TG 18:2_31:0

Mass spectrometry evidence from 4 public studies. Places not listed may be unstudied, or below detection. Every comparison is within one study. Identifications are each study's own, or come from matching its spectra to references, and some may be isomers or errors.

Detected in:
blood serum (Homo sapiens); 1 study
blood plasma (Homo sapiens); 1 study
breast cancer cell lines (Homo sapiens); 1 study
EO771 cells (Mus musculus); 1 study